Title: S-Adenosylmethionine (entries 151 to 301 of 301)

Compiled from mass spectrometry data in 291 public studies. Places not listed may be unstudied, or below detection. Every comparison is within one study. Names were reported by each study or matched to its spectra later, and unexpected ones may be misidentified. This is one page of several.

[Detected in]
* primary visual cortex (Macaca fascicularis) | 1 study
* cultured cells (Micromonas pusilla) | 1 study
* glioblastoma (Mus musculus) | 1 study
* duodenal contents (Mus musculus) | 1 study
* jejunal contents (Mus musculus) | 1 study
* ileal contents (Mus musculus) | 1 study
* colon contents (Mus musculus) | 1 study
* blood (Mus musculus) | 1 study
* dorsal skin (Mus musculus) | 1 study
* B16 cells (Mus musculus) | 1 study
* C2C12 cells (Mus musculus) | 1 study
* tumor-associated macrophages (Mus musculus) | 1 study
* bone marrow-derived dendritic cells (Mus musculus) | 1 study
* femur (Mus musculus) | 1 study
* heart left ventricle (Mus musculus) | 1 study
* group 2 innate lymphoid cells (Mus musculus) | 1 study
* hepatocellular carcinoma (Mus musculus) | 1 study
* jejunum (Mus musculus) | 1 study
* medial prefrontal cortex (Mus musculus) | 1 study
* BV-2 cells (Mus musculus) | 1 study
* 4T1 tumor (Mus musculus) | 1 study
* MSIE cells (Mus musculus) | 1 study
* feces (Mus musculus with Saccharomyces boulardii) | 1 study
* MC3T3-E1 cells (Mus musculus) | 1 study
* blood serum (Mus musculus) | 1 study
* left ventricle (Mus musculus) | 1 study
* blood plasma (Mus musculus) | 1 study
* lung (Mus musculus) | 1 study
* J2 macrophages (Mus musculus) | 1 study
* J2 macrophages (Mus musculus with Cowpox virus) | 1 study
* gut contents (Mus musculus) | 1 study
* stomach (Mus musculus) | 1 study
* NIH-3T3 cells (Mus musculus) | 1 study
* heart ventricle (Mus musculus) | 1 study
* lens fiber cells (Mus musculus) | 1 study
* CD8-positive T cells (Mus musculus) | 1 study
* embryonic stem cells (Mus musculus) | 1 study
* prostate (Mus musculus) | 1 study
* placenta (Mus musculus) | 1 study
* embryonic fibroblasts (Mus musculus) | 1 study
* renal cortex (Mus musculus) | 1 study
* renal medulla (Mus musculus) | 1 study
* macrophages (Mus musculus) | 1 study
* striatum (Mus musculus) | 1 study
* bone marrow stromal cells (Mus musculus) | 1 study
* bone marrow monocytes (Mus musculus) | 1 study
* testis (Mus musculus) | 1 study
* longissimus dorsi muscle (Oryctolagus cuniculus) | 1 study
* abdominal aorta (Oryctolagus cuniculus) | 1 study
* rhizome (Paris fargesii) | 1 study
* rhizome (Paris forrestii) | 1 study
* rhizome (Paris polyphylla) | 1 study
* rhizome (Paris polyphylla var. yunnanensis) | 1 study
* cultured cells (Pelagibacterales bacterium LSUCC0261) | 1 study
* mycelium (Penicillium italicum) | 1 study
* pod (Phaseolus vulgaris) | 1 study
* mycelium (Pholiota adiposa) | 1 study
* leaf (Piper sarmentosum) | 1 study
* flower (Piper sarmentosum) | 1 study
* fruit (Piper sarmentosum) | 1 study
* root (Piper sarmentosum) | 1 study
* stem (Piper sarmentosum) | 1 study
* feces (Rattus norvegicus) | 1 study
* colon (Rattus norvegicus) | 1 study
* lung (Rattus norvegicus) | 1 study
* left ventricle (Rattus norvegicus) | 1 study
* INS-1 cells (Rattus norvegicus) | 1 study
* NRK-49F cells (Rattus norvegicus) | 1 study
* leaf (Solanum tuberosum) | 1 study
* shoot (Solanum tuberosum) | 1 study
* cultured cells (Streptococcus pneumoniae) | 1 study
* cultured cells (Streptomyces ambofaciens) | 1 study
* cultured cells (Streptomyces virginiae) | 1 study
* biceps femoris muscle (Sus scrofa) | 1 study
* cecal content (Sus scrofa) | 1 study
* jejunum (Sus scrofa) | 1 study
* cultured cells (Synechococcus sp.) | 1 study
* pupa (Telenomus remus) | 1 study
* fruiting body (Tremella fuciformis) | 1 study
* cultured cells (Trichosporon asahii) | 1 study
* anther (Triticum aestivum with Fusarium graminearum) | 1 study
* mycelium (Verticillium dahliae) | 1 study
* seed (Vicia faba) | 1 study
* leaf (Vitis vinifera) | 1 study
* leaf (Zea mays) | 1 study
* cultured cells (microbial community) | 1 study
* hindgut (microbial community with Bombus terrestris) | 1 study

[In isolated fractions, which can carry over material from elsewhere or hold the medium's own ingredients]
* cultured cells, extracellular vesicles (Alicyclobacillus acidoterrestris) | 1 study
* cell suspension culture, soluble fraction (Arabidopsis thaliana) | 1 study
* duodenum, mucus (Camelus bactrianus) | 1 study
* jejunum, mucus (Camelus bactrianus) | 1 study
* cultured cells, culture medium (Enterococcus faecium) | 1 study
* red blood cells, erythrocytes (Homo sapiens) | 1 study
* cultured cells, culture medium (Rhizopus microsporus) | 1 study

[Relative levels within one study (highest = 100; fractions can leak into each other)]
* Homo sapiens: blood 100, red blood cells 94, blood plasma 4

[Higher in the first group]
* cisplatin-resistant human A2780/DDP ovarian cancer cells | cisplatin (10 µM, 24 h) vs control | 2.7x (n=3)
* cultured bloodstream-form Trypanosoma brucei Lister 427 cells | acoziborole vs untreated, wild-type cells | 4.2x (n=4)
* bone marrow-derived macrophages from male C57BL/6 mice, differentiated with L929-conditioned medium | LPS (6 h) vs unstimulated | 2x (n=4)
* bone marrow-derived macrophages from male C57BL/6 mice, differentiated with L929-conditioned medium | IFN-γ (overnight) vs unstimulated | 2x (n=4)
* bone marrow-derived macrophages from male C57BL/6 mice, differentiated with L929-conditioned medium | IFN-γ priming vs none, both LPS-stimulated | 1.8x (n=4)
* human Calu-3 lung adenocarcinoma cells | 10 µM niclosamide vs DMSO vehicle, both SARS-CoV-2-infected (24 h) | 9.5x (n=4)
* Schizosaccharomyces pombe 972 h- cells grown in EMM2 minimal medium | 0.02% glucose (starvation) vs 2% glucose | 11x (n=3)
* Schizosaccharomyces pombe 972 h- cells grown in EMM2 minimal medium | 0.03% glucose vs 2% glucose | 10x (n=3)
* Schizosaccharomyces pombe 972 h- cells grown in EMM2 minimal medium | 0.04% glucose vs 2% glucose | 7x (n=3)
* Streptococcus pneumoniae D39 cells grown in chemically defined medium | manganese stress vs untreated | 1.6x (n=6)
* Escherichia coli K-12 cells grown in shake flasks | stationary phase (1 d) vs exponential phase, on glucose | 5.4x (n=3)
* Escherichia coli K-12 cells grown in shake flasks | stationary phase (3 d) vs exponential phase, on glucose | 3.9x (n=3)
* cells from axenic Prochlorococcus cultures | 50 vs 10 µmol photons/m2/s light, strain MIT9301 | 4.7x (n=3)
* human erythroblasts differentiated in culture from cord blood CD34+ cells | 0.2 µM DZNep (4 days) vs DMSO | 1.8x (n=3)
* human Hep-G2 hepatoblastoma cells | FCCP (2 h) vs DMSO vehicle | 1.7x (n=4)
* human Hep-G2 hepatoblastoma cells | antimycin A (2 h) vs DMSO vehicle | 1.7x (n=4)
* human IOBA-NHC conjunctival epithelial cells | hyperosmotic 480 mOsm vs 280 mOsm control (24 h) | 1.9x (n=5)
* leaves of Zea mays B73 seedlings | PEG-6000 osmotic stress (48 h) vs before treatment | 1.9x (n=3)
* leaves of Zea mays B73 seedlings | PEG-6000 osmotic stress (96 h) vs before treatment | 2.4x (n=3)
* liver of 8-week-old Kunming mice | heat stress (39 °C, 10 h/day, 7 days) vs normal temperature, both with saline gavage | 2.5x (n=3)
* immortalized mouse small intestinal epithelial (MSIE) cells | 2 mM butyrate (2 days) vs untreated | 4.3x (n=4)
* mycelium of Cytospora chrysosperma strain CFCC 89981 grown 2 days in potato dextrose broth with sterilized poplar branches | CcPmk1 deletion vs wild type | 3.9x (n=5)
* human PC-3M prostate cancer cells | KMT9α siRNA knockdown vs control siRNA (72 h) | 1.6x (n=6)
* dorsolateral prostate lobes of 24-week-old FVB mice | Hi-MYC vs wild type, both on high-fat diet | 1.5x (n=6)
* roots of Cucurbita pepo cv. Xinhu 105 seedlings | 200 mM NaCl vs water (1 day) | 1.8x (n=3)
* developing seeds of Vicia faba | 45 vs 30 days after anthesis, vegetable cultivar TongCanXian No.7 | 3.5x (n=6)
* developing seeds of Vicia faba | vegetable cultivar TongCanXian No.7 vs grain cultivar QiDou No.2, both at 45 days after anthesis | 3.5x (n=6)

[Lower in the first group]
* anthers of Triticum aestivum plants at flowering | Fusarium graminearum co-culture 24 h vs 0 h | 3.8x (n=3)
* surgically resected human ascending aorta tissue | thoracic aortic aneurysm vs non-diseased aorta | 1.8x (n=21)
* cultured bloodstream-form Trypanosoma brucei Lister 427 cells | acoziborole-resistant vs wild type, both with acoziborole | 3.4x (n=4)
* colon tissue of male C57BL/6 mice | DSS-induced colitis vs healthy control | 16x (n=6)
* cultured cells of the coccolithophore Gephyrocapsa oceanica RCC1303 | nitrogen stress vs nutrient replete | 3x (n=3)
* cultured cells of the raphidophyte Heterosigma akashiwo CCMP2393 | nitrogen stress vs nutrient replete | 30x (n=3)
* Schizosaccharomyces pombe 972 h- cells grown in EMM2 minimal medium | 0% glucose (fasting) vs 2% glucose | 8.2x (n=3)
* Streptococcus pneumoniae D39 cells grown in chemically defined medium | spxB mutant vs wild type | 2.9x (n=6)
* Streptococcus pneumoniae D39 cells grown in chemically defined medium | spxB lctO double mutant vs wild type | 2.5x (n=6)
* left ventricular myocardium of male C57BL/6J mice | myocardial ischemia-reperfusion (infarct border zone) vs sham | 1.6x (n=8)
* human Hep-G2 hepatoblastoma cells | phenanthrene-9,10-dione (2 h) vs DMSO vehicle | 1.5x (n=4)
* surface-sterilized leaves of field-grown Camellia sinensis (cultivar Zhuyeqi) tea plants | post-herbivory (6 weeks after leaf beetle feeding) vs no herbivory | 2.2x (n=3)
* liver of adult male C57BL/6J mice | high-fat diet vs standard diet, NQO1 transgenic | 3.8x (n=5)
* liver of C57BL/6 mice | postnatal day 56 vs postnatal day 21, vehicle-treated | 2.3x (n=6)
* kernels of Chinese chestnut (Castanea mollissima) nuts stored at 2 °C | 6 months vs 0 months of storage at 2 °C, cultivar Yanlong | 6.3x (n=3)
* kernels of Chinese chestnut (Castanea mollissima) nuts stored at 2 °C | 6 months vs 0 months of storage at 2 °C, cultivar Yanshanzaofeng | 12x (n=3)
* cultured Leishmania mexicana M379 promastigotes | amphotericin B-resistant line B vs parental wild type | 1.8x (n=4)
* cultured Leishmania mexicana M379 promastigotes | amphotericin B-resistant line D vs parental wild type | 2.2x (n=4)
* taproots of greenhouse-grown sugarbeet (Beta vulgaris) plants | 120 d storage at 5 °C vs at harvest | 1.7x (n=6)
* taproots of greenhouse-grown sugarbeet (Beta vulgaris) plants | 40 d storage at 12 °C vs at harvest | 2.8x (n=6)
* taproots of greenhouse-grown sugarbeet (Beta vulgaris) plants | 120 d storage at 12 °C vs at harvest | 3.2x (n=6)
* taproots of greenhouse-grown sugarbeet (Beta vulgaris) plants | storage at 12 °C vs 5 °C, both for 120 d | 1.7x (n=6)

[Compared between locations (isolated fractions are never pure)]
* Homo sapiens | plasma vs whole blood | 15x lower (n=4)
* Mus musculus | colonic vs duodenal contents, control mice | 6.6x lower (n=6)
* Camelus bactrianus mucus | ileal vs duodenal Peyer's patches | 29x lower (n=6)
* Homo sapiens | red blood cells vs plasma, after 10 h fasting | 11x higher (n=4)
* Homo sapiens | red blood cell fraction vs plasma | 18x higher (n=4)
* Mus musculus | renal medulla vs renal cortex, wild type | 5.5x higher (n=11)
* Rattus norvegicus | striatum vs cortex, saline controls | 1.7x lower (n=5)